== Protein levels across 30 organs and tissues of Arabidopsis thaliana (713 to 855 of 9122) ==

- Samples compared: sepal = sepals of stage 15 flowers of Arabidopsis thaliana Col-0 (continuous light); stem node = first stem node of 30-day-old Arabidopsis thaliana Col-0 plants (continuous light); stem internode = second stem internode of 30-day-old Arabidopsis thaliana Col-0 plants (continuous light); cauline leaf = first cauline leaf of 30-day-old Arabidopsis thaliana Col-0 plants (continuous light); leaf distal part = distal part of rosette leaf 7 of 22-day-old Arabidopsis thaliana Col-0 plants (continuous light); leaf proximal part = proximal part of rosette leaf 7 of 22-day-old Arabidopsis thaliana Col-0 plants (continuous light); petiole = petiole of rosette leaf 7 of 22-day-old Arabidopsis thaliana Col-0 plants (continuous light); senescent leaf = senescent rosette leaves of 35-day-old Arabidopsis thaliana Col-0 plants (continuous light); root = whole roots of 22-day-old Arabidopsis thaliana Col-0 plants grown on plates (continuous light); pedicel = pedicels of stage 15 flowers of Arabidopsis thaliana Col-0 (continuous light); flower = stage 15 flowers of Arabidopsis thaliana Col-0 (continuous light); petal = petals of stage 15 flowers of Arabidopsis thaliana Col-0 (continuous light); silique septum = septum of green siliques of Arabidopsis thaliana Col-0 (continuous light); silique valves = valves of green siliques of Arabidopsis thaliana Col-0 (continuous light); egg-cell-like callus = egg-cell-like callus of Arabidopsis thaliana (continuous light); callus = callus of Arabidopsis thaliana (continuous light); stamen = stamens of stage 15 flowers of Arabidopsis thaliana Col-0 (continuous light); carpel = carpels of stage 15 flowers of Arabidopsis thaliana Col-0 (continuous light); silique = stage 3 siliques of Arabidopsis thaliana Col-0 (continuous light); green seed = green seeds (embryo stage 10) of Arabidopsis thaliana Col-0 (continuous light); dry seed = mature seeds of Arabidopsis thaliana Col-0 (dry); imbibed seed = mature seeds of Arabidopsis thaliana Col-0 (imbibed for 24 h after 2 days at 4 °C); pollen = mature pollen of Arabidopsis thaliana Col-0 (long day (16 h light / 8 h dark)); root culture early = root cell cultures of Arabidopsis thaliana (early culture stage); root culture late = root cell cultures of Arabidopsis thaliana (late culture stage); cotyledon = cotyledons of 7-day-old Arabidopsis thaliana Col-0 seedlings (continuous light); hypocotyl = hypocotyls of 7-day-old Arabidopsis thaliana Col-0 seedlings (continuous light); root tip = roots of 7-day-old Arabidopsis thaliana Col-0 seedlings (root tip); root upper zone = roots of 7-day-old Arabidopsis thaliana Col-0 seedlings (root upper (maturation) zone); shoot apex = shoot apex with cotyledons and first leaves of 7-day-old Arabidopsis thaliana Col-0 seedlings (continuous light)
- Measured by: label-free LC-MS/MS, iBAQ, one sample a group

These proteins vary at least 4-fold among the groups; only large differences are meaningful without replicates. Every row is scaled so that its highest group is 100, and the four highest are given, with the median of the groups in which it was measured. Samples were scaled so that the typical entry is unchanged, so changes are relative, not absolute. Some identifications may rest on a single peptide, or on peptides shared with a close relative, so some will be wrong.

Symbol	Protein	Levels
At1g26320	Zinc-binding dehydrogenase family protein	pollen (100), stamen (17), sepal (4), flower (4), median of 29 (<1)
ADH2	Alcohol dehydrogenase class-3	senescent leaf (100), imbibed seed (92), dry seed (89), stem node (87), median of 30 (51)
At1g62000	UPF0540 protein At1g62000	imbibed seed (100), dry seed (74), green seed (37), silique septum (3), median of 13 (<1)
CRT1	Calreticulin-1	pollen (100), green seed (70), imbibed seed (45), dry seed (44), median of 30 (24)
LEA14	Probable desiccation-related protein LEA14	dry seed (100), imbibed seed (97), stem internode (17), petiole (16), median of 30 (4)
EXL4	Protein EXORDIUM-like 4	silique valves (100), silique septum (70), sepal (39), senescent leaf (26), median of 30 (9)
PAP26	Bifunctional purple acid phosphatase 26	silique valves (100), senescent leaf (55), pollen (50), sepal (48), median of 30 (23)
RPS14A	Small ribosomal subunit protein uS11z	pollen (100), carpel (44), root culture early (44), callus (39), median of 30 (28)
PAE11	Pectin acetylesterase 11	egg-cell-like callus (100), silique valves (45), callus (21), petal (19), median of 30 (8)
ACX1	Peroxisomal acyl-coenzyme A oxidase 1	pollen (100), silique valves (30), stamen (27), imbibed seed (22), median of 30 (10)
UCR1-1	Cytochrome b-c1 complex subunit Rieske-1, mitochondrial	pollen (100), root upper zone (34), senescent leaf (33), stamen (31), median of 30 (19)
LHCB4.1	Chlorophyll a-b binding protein CP29.1, chloroplastic	cauline leaf (100), leaf proximal part (100), leaf distal part (91), cotyledon (78), median of 30 (17)
RPS19A	Small ribosomal subunit protein eS19z	pollen (100), leaf distal part (75), dry seed (74), green seed (67), median of 30 (31)
LCR31	Defensin-like protein 153	pollen (100), stamen (4), flower (1), petal (<1), median of 13 (<1)
CEQORH	Chloroplast envelope quinone oxidoreductase homolog	imbibed seed (100), dry seed (75), silique valves (45), green seed (44), median of 30 (10)
At1g21440	At1g21440	silique septum (100), stem node (50), senescent leaf (39), silique valves (35), median of 30 (8)
RGP4	Probable UDP-arabinopyranose mutase 4	pollen (100), green seed (99), imbibed seed (37), dry seed (35), median of 30 (11)
BGLU44	Beta-glucosidase 44	dry seed (100), imbibed seed (94), cauline leaf (79), senescent leaf (74), median of 30 (19)
SCRL23	Defensin-like protein 232	pollen (100), stamen (12), flower (<1), petal (<1), median of 6 (<1)
SDH2-1	Succinate dehydrogenase [ubiquinone] iron-sulfur subunit 1, mitochondrial	pollen (100), stamen (49), silique valves (44), senescent leaf (36), median of 30 (18)
ALDH12A1	Delta-1-pyrroline-5-carboxylate dehydrogenase 12A1, mitochondrial	pollen (100), silique valves (39), silique septum (34), stamen (30), median of 30 (17)
ACCT2	Acetyl-CoA acetyltransferase 2	imbibed seed (100), dry seed (90), pollen (64), green seed (53), median of 30 (18)
OASB	Cysteine synthase, chloroplastic/chromoplastic	leaf proximal part (100), silique septum (89), leaf distal part (88), cotyledon (87), median of 30 (23)
APS1	ATP sulfurylase 1, chloroplastic	silique septum (100), petiole (72), leaf distal part (70), cauline leaf (66), median of 30 (13)
RPL15	Large ribosomal subunit protein uL15c	cotyledon (100), leaf distal part (88), leaf proximal part (73), shoot apex (67), median of 30 (8)
PKP2	Plastidial pyruvate kinase 2	green seed (100), root culture early (31), root culture late (30), shoot apex (25), median of 30 (17)
DTC	Mitochondrial dicarboxylate/tricarboxylate transporter DTC	pollen (100), cauline leaf (97), silique valves (94), cotyledon (83), median of 30 (48)
ACBP6	Acyl-CoA-binding domain-containing protein 6	dry seed (100), imbibed seed (66), leaf distal part (63), root tip (39), median of 30 (23)
LCR5	Defensin-like protein 149	pollen (100), stamen (23), flower (6), petal (2), median of 11 (1)
INT4	Inositol transporter 4	pollen (100), stamen (12), flower (3), petal (2), median of 30 (<1)
ACO1	Aconitate hydratase 1	pollen (100), imbibed seed (75), dry seed (70), green seed (57), median of 30 (29)
PER69	Peroxidase 69	root upper zone (100), root (88), root tip (47), hypocotyl (24), median of 30 (<1)
At1g28305	S-protein homolog	pollen (100), stamen (17), flower (3), petal (2), median of 24 (<1)
AAO4	Aldehyde oxidase 4	dry seed (100), imbibed seed (84), silique septum (81), green seed (49), median of 30 (<1)
TSPO	Translocator protein homolog	imbibed seed (100), dry seed (23), silique septum (1), cauline leaf (<1), median of 21 (<1)
At5g08530	NADH dehydrogenase [ubiquinone] flavoprotein 1, mitochondrial	pollen (100), stamen (45), silique septum (37), petal (34), median of 30 (25)
PPA6	Soluble inorganic pyrophosphatase 6, chloroplastic	cauline leaf (100), silique septum (95), silique valves (82), leaf distal part (81), median of 30 (24)
GLL22	GDSL esterase/lipase 22	root upper zone (100), root (92), root tip (79), callus (76), median of 29 (<1)
RPS15A	Small ribosomal subunit protein uS19u	green seed (100), silique (92), root culture early (67), shoot apex (52), median of 30 (28)
CCaP2	Cytosolic calcium-binding protein 2	petal (100), stamen (92), pedicel (64), root tip (46), median of 30 (6)
NTR2	Thioredoxin reductase 2	root upper zone (100), pollen (73), root (69), root tip (64), median of 30 (27)
GDI2	Guanosine nucleotide diphosphate dissociation inhibitor 2	pollen (100), stamen (35), green seed (34), stem node (32), median of 30 (19)
MTHFR1	Methylenetetrahydrofolate reductase (NADH) 1	pollen (100), leaf proximal part (82), stem internode (80), cotyledon (80), median of 30 (44)
At2g10940	At2g10940/F15K19.1	petal (100), leaf distal part (74), leaf proximal part (71), petiole (57), median of 30 (27)
RBG2	Glycine-rich RNA-binding protein 2, mitochondrial	egg-cell-like callus (100), root culture early (80), root upper zone (61), root tip (57), median of 30 (18)
RPL4	Large ribosomal subunit protein uL4c	cotyledon (100), shoot apex (77), leaf distal part (69), leaf proximal part (53), median of 30 (7)
FLA1	Fasciclin-like arabinogalactan protein 1	imbibed seed (100), dry seed (87), green seed (56), petal (43), median of 30 (15)
SDH6	Succinate dehydrogenase subunit 6, mitochondrial	pollen (100), stamen (48), imbibed seed (39), senescent leaf (38), median of 30 (24)
AT1G03220		callus (100), silique valves (73), silique septum (63), root (52), median of 30 (6)
RPS27B	Small ribosomal subunit protein eS27y	green seed (100), root tip (72), root culture early (66), imbibed seed (64), median of 30 (37)
RPS27D	Small ribosomal subunit protein eS27w	root upper zone (100), pollen (82), cotyledon (80), root tip (76), median of 30 (33)
CPN60	Chaperonin CPN60, mitochondrial	pollen (100), root culture early (80), root tip (67), root (60), median of 30 (42)
RPL30B	Large ribosomal subunit protein eL30y	leaf proximal part (100), pollen (84), root tip (70), root upper zone (67), median of 30 (33)
At3g26450	Major latex protein, putative	cotyledon (100), cauline leaf (88), petiole (83), hypocotyl (82), median of 30 (10)
TL29	Thylakoid lumenal 29 kDa protein, chloroplastic	leaf proximal part (100), senescent leaf (90), cauline leaf (79), cotyledon (73), median of 30 (14)
HCF136	Photosystem II stability/assembly factor HCF136, chloroplastic	cotyledon (100), cauline leaf (83), silique valves (75), leaf proximal part (57), median of 30 (12)
At5g05010	Coatomer subunit delta	pollen (100), stem node (30), stamen (29), root upper zone (28), median of 30 (17)
TMN9	Transmembrane 9 superfamily member 9	pollen (100), stamen (31), green seed (27), pedicel (21), median of 30 (14)
At3g11930	UspA domain-containing protein	dry seed (100), imbibed seed (88), sepal (78), cauline leaf (67), median of 30 (14)
ACA7	Putative calcium-transporting ATPase 7, plasma membrane-type	pollen (100), stamen (19), flower (4), petal (4), median of 30 (1)
ALDH5F1	Succinate-semialdehyde dehydrogenase, mitochondrial	pollen (100), dry seed (39), imbibed seed (34), stamen (25), median of 30 (15)
AT1G70770		pollen (100), green seed (41), imbibed seed (39), stamen (31), median of 30 (13)
TIG	Trigger factor-like protein TIG, Chloroplastic	cotyledon (100), shoot apex (66), leaf distal part (54), leaf proximal part (53), median of 30 (5)
SCPL19	Serine carboxypeptidase-like 19	dry seed (100), imbibed seed (84), green seed (63), cotyledon (2), median of 30 (<1)
GSTF10	Glutathione S-transferase F10	senescent leaf (100), petiole (81), root culture late (71), egg-cell-like callus (69), median of 30 (28)
At1g71950	Inhibitor I9 domain-containing protein	dry seed (100), imbibed seed (72), green seed (23), pollen (19), median of 30 (7)
MDAR2	Monodehydroascorbate reductase 2	senescent leaf (100), pollen (69), root upper zone (56), root tip (46), median of 30 (18)
GRF2	14-3-3-like protein GF14 omega	pollen (100), stamen (32), imbibed seed (23), leaf distal part (22), median of 30 (14)
JAL35	Jacalin-related lectin 35	petiole (100), stem node (99), senescent leaf (98), pedicel (85), median of 30 (22)
ILR1	IAA-amino acid hydrolase ILR1	silique valves (100), silique septum (68), green seed (21), dry seed (13), median of 30 (1)
FER1	Ferritin-1, chloroplastic	sepal (100), cauline leaf (78), root culture late (58), flower (34), median of 30 (12)
SAM2	S-adenosylmethionine synthase 2	stem node (100), stem internode (89), root tip (56), pollen (52), median of 30 (26)
SUS1	Sucrose synthase 1	silique septum (100), sepal (89), callus (75), stamen (64), median of 30 (14)
BXL1	Beta-D-xylosidase 1	silique valves (100), silique septum (58), green seed (41), petal (35), median of 30 (8)
At3g59455	Bifunctional inhibitor/lipid-transfer protein/seed storage 2S albumin superfamily protein	pollen (100), stamen (16), flower (2), petal (<1), median of 11 (<1)
STR4	Rhodanese-like domain-containing protein 4, chloroplastic	cotyledon (100), cauline leaf (81), leaf distal part (73), leaf proximal part (70), median of 30 (25)
PAP2	Probable plastid-lipid-associated protein 2, chloroplastic	silique valves (100), senescent leaf (79), petal (59), stamen (58), median of 30 (9)
At5g60615	Putative defensin-like protein 274	pollen (100), stamen (16), flower (3), petal (2), median of 10 (<1)
At5g07600	Pollen coat oleosin-glycine rich protein	pollen (100), stamen (19), petal (3), flower (3), median of 18 (<1)
At4g30010	AT4g30010/F6G3_40	pollen (100), stamen (75), root (66), root upper zone (66), median of 30 (38)
At2g38870	Protease inhibitor	dry seed (100), imbibed seed (49), green seed (32), senescent leaf (18), median of 29 (<1)
bVPE	Vacuolar-processing enzyme beta-isozyme	dry seed (100), imbibed seed (68), green seed (22), senescent leaf (2), median of 29 (<1)
SAG13	Senescence-associated protein 13	senescent leaf (100), silique valves (37), silique septum (18), stem node (14), median of 30 (<1)
EXO70C2	Exocyst complex component EXO70C2	pollen (100), stamen (17), flower (3), petal (3), median of 29 (<1)
GSTU19	Glutathione S-transferase U19	hypocotyl (100), imbibed seed (86), dry seed (79), root tip (78), median of 30 (47)
At5g39130	Germin-like protein subfamily 1 member 16	green seed (100), imbibed seed (53), dry seed (50), silique valves (7), median of 19 (<1)
At2g33590	CRL1	dry seed (100), imbibed seed (92), green seed (12), root culture late (11), median of 30 (5)
PELPK1	Protein PELPK1	green seed (100), root (88), root upper zone (86), imbibed seed (49), median of 26 (2)
PME43	Putative pectinesterase/pectinesterase inhibitor 43	pollen (100), stamen (16), petal (4), flower (2), median of 30 (<1)
SAM1	S-adenosylmethionine synthase 1	stem node (100), stem internode (93), root tip (52), root upper zone (49), median of 30 (24)
At2g43610	Endochitinase At2g43610	callus (100), egg-cell-like callus (34), root tip (30), root upper zone (17), median of 30 (<1)
RPL36A	Large ribosomal subunit protein eL36z	pollen (100), pedicel (41), silique (39), carpel (33), median of 30 (19)
ENO1	Enolase 1, chloroplastic	imbibed seed (100), dry seed (89), green seed (62), root culture late (37), median of 30 (9)
At1g78850	EP1-like glycoprotein 3	petiole (100), callus (97), senescent leaf (85), cotyledon (83), median of 30 (6)
PDH-E1 ALPHA	Pyruvate dehydrogenase E1 component subunit alpha-3, chloroplastic	green seed (100), cotyledon (47), shoot apex (37), pollen (35), median of 30 (18)
LCR25	Defensin-like protein 159	pollen (100), stamen (36), flower (3), root culture late (3), median of 13 (<1)
CBSX3	CBS domain-containing protein CBSX3, mitochondrial	stem node (100), stem internode (90), callus (77), cauline leaf (75), median of 30 (38)
At2g21530	At2g21530	leaf proximal part (100), cauline leaf (99), cotyledon (92), leaf distal part (60), median of 29 (18)
RPP2B	Large ribosomal subunit protein P2y	dry seed (100), imbibed seed (57), cotyledon (38), green seed (34), median of 30 (13)
UBC10	Ubiquitin-conjugating enzyme E2 10	pollen (100), root culture early (98), root upper zone (78), egg-cell-like callus (78), median of 30 (49)
PIP1-3	Aquaporin PIP1-3	silique septum (100), silique valves (75), stem node (73), stem internode (73), median of 30 (37)
At3g28770	Transmembrane protein, putative (DUF1216)	pollen (100), stamen (12), flower (2), petal (2), median of 30 (<1)
At4g10480	Nascent polypeptide-associated complex subunit alpha-like protein 4	root culture early (100), root tip (65), shoot apex (59), carpel (51), median of 30 (23)
CURT1B	Protein CURVATURE THYLAKOID 1B, chloroplastic	cotyledon (100), cauline leaf (62), leaf distal part (61), shoot apex (43), median of 29 (3)
ADG2	Glucose-1-phosphate adenylyltransferase large subunit 1, chloroplastic	cotyledon (100), cauline leaf (73), leaf proximal part (62), leaf distal part (59), median of 30 (10)
AOR	NADPH-dependent alkenal/one oxidoreductase, chloroplastic	cotyledon (100), cauline leaf (82), leaf proximal part (78), leaf distal part (65), median of 30 (9)
AT1G17100		dry seed (100), imbibed seed (91), cotyledon (82), green seed (59), median of 30 (17)
At1g62225	(thale cress) hypothetical protein	green seed (100), dry seed (100), imbibed seed (40), silique septum (14), median of 20 (<1)
UGT74B1	UDP-glycosyltransferase 74B1	silique septum (100), hypocotyl (41), petiole (33), cauline leaf (30), median of 30 (7)
RPP1B	Large ribosomal subunit protein P1z	pollen (100), dry seed (24), root culture early (23), imbibed seed (17), median of 30 (9)
FLA3	Fasciclin-like arabinogalactan protein 3	pollen (100), stamen (26), flower (5), petal (4), median of 23 (<1)
MPA1	Puromycin-sensitive aminopeptidase	root culture late (100), root culture early (91), imbibed seed (64), dry seed (55), median of 30 (30)
SCP2	Sterol carrier protein 2	pollen (100), dry seed (70), imbibed seed (50), stamen (44), median of 30 (16)
SBT1.8	Subtilisin-like protease SBT1.8	dry seed (100), silique septum (90), imbibed seed (75), green seed (68), median of 30 (24)
GLY3	Persulfide dioxygenase ETHE1 homolog, mitochondrial	silique valves (100), silique septum (68), senescent leaf (55), stem node (43), median of 30 (14)
At3g04620	(thale cress) hypothetical protein	pollen (100), stamen (12), petal (2), flower (1), median of 17 (<1)
At1g07750	AT1G07750 protein	pollen (100), stamen (45), green seed (27), egg-cell-like callus (24), median of 30 (10)
TUBB4	Tubulin beta-4 chain	stem node (100), stem internode (97), pollen (88), leaf distal part (47), median of 30 (30)
CAD9	Probable cinnamyl alcohol dehydrogenase 9	pedicel (100), carpel (96), silique (91), cotyledon (81), median of 30 (16)
ACP1	Acyl carrier protein 1, chloroplastic	dry seed (100), green seed (70), imbibed seed (41), petal (21), median of 29 (4)
CYS5	Cysteine proteinase inhibitor 5	green seed (100), dry seed (57), imbibed seed (44), petal (33), median of 30 (2)
PAB1	Proteasome subunit alpha type-2-A	dry seed (100), imbibed seed (96), green seed (64), callus (57), median of 30 (38)
SMD1B	Small nuclear ribonucleoprotein SmD1b	root culture early (100), root culture late (73), egg-cell-like callus (39), root (38), median of 30 (20)
MET1	Protein MET1, chloroplastic	cauline leaf (100), cotyledon (79), leaf proximal part (72), leaf distal part (71), median of 30 (11)
AER	NADPH-dependent oxidoreductase 2-alkenal reductase	imbibed seed (100), dry seed (89), cotyledon (32), senescent leaf (26), median of 30 (5)
At3g47520	Malate dehydrogenase, chloroplastic	leaf proximal part (100), cauline leaf (92), dry seed (68), silique valves (65), median of 30 (44)
At4g31480	Coatomer subunit beta-1	pollen (100), green seed (39), stamen (37), stem internode (33), median of 30 (21)
PMDH1	Malate dehydrogenase 1, peroxisomal	pollen (100), leaf proximal part (50), imbibed seed (47), dry seed (42), median of 30 (19)
PAL1	Phenylalanine ammonia-lyase 1	stem node (100), stem internode (92), root tip (51), root (40), median of 30 (6)
CYS2	Cysteine proteinase inhibitor 2	pollen (100), stamen (20), petal (4), flower (3), median of 24 (<1)
BTF3	Basic transcription factor 3	root culture early (100), dry seed (70), shoot apex (54), root tip (49), median of 30 (36)
At4g23895	AT4G23895 protein	pollen (100), senescent leaf (49), stamen (30), silique septum (28), median of 30 (15)
HSP70-8	Heat shock 70 kDa protein 8	imbibed seed (100), dry seed (95), root culture late (3), hypocotyl (3), median of 30 (<1)
At3g08030	Uncharacterized protein At3g08030	callus (100), cauline leaf (89), hypocotyl (83), root (80), median of 30 (48)
CXE8	Probable carboxylesterase 8	pollen (100), stamen (17), petal (11), sepal (6), median of 29 (1)
MAM3	Methylthioalkylmalate synthase 3, chloroplastic	silique septum (100), silique valves (22), root (21), root upper zone (16), median of 30 (<1)
AT5G08060		pollen (100), silique septum (59), pedicel (40), stamen (39), median of 30 (21)
AXS2	UDP-D-apiose/UDP-D-xylose synthase 2	pollen (100), leaf distal part (41), leaf proximal part (39), petiole (39), median of 30 (23)
MFT	Protein MOTHER of FT and TFL1	imbibed seed (100), dry seed (85), green seed (58), leaf distal part (<1), median of 26 (<1)
PORC	Protochlorophyllide reductase C, chloroplastic	cotyledon (100), leaf distal part (68), leaf proximal part (67), shoot apex (59), median of 30 (6)
At2g20760	Clathrin light chain 1	pollen (100), imbibed seed (33), stamen (33), root upper zone (30), median of 30 (16)
At5g08300	Succinate--CoA ligase [ADP-forming] subunit alpha-1, mitochondrial	pollen (100), senescent leaf (76), silique septum (61), leaf proximal part (61), median of 30 (31)
AAE3	Oxalate--CoA ligase	imbibed seed (100), dry seed (90), pollen (81), cotyledon (73), median of 30 (29)